# Metabolites in rectal contents of Holstein dairy cows at calving, negative-mode LC-MS

Rectal contents were collected on the day of calving from Holstein cows fed a basal total mixed ration without supplemental chromium for the three weeks before calving. They were the control arm of a trial testing prepartum chromium propionate, a trivalent chromium feed additive thought to improve insulin sensitivity around calving. The samples were extracted with cold methanol and surveyed by untargeted reversed-phase LC-MS/MS in negative ion mode.

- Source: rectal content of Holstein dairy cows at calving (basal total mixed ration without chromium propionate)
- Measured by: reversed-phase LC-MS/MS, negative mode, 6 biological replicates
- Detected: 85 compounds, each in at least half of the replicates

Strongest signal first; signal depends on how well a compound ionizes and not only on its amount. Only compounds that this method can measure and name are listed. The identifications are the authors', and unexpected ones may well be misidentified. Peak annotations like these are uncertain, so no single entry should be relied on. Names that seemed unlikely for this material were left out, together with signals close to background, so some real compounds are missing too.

Deoxycholic acid; 2'-Deoxyinosine; Hypoxanthine; Guanosine; Uridine; 9,10-DiHOME; Arachidic acid; Ketoleucine; Deoxyuridine; Thymidine; Lithocholic acid; 4-Pyridoxic acid; Malic acid; Adenosine; Stercobilin; Kynurenic acid; Glycocholic acid; Taurochenodeoxycholic acid; Adipic acid; Xanthosine; Ornithine.
Glycodeoxycholic acid; 3-Methyl-2-oxobutanoic acid; Citrulline; Pseudouridine; 4-Hydroxybenzoic acid; LPE 18:2; 12,13-DiHOME; Methionine; Ribose; N-Acetylglutamic acid; Phenylpyruvic acid; Aspartic acid; AMP; 3-Hydroxy-3-methylglutaric acid; Mannose; Tryptophan; UMP; Hydroxyproline; LPE 18:0; Isoleucine; Uric acid.
Dihomo-gamma-linolenic acid; LPC 16:0; N-Acetylglucosamine; N-Glycolylneuraminic acid; N-Acetylneuraminic acid; Quinic acid; 5-Dehydroshikimic acid or Shikimic acid; 4-Hydroxyphenyllactic acid; LPC 18:1; 13-HODE; Glyceric acid; FA 20:2; Syringic acid; LPC 18:2; LPC 18:0; GMP; Biotin; LPE 18:1; MG 16:0; Gly-Phe; FA 20:1.
2-Hydroxy-3-methylbutyric acid; CMP; Citramalic acid; Citric acid; Phenylacetylglutamine; Fumaric acid; Ala-Leu; gamma-Glu-Leu; 2-Oxoglutaric acid; Muramic acid; Taurine; Genistein; Indolelactic acid; 3-Hydroxybutyric acid; 2-Hydroxybutyric acid; Lauric acid; Orotic acid; Allantoin; MGDG 16:0_18:3; Malonic acid; LPI 18:3.
PC 18:2_18:2.

Deoxycholic acid, a secondary bile acid made by gut bacteria from cholic acid, dominates the list, with lithocholic acid and several glycine- and taurine-conjugated bile acids further down. Nucleosides and purine bases such as deoxyinosine, hypoxanthine and guanosine are prominent, and stercobilin, a microbial breakdown product of bilirubin, is also detected. Plant-derived compounds such as quinic, shikimic and syringic acids likely come from the forage-based diet.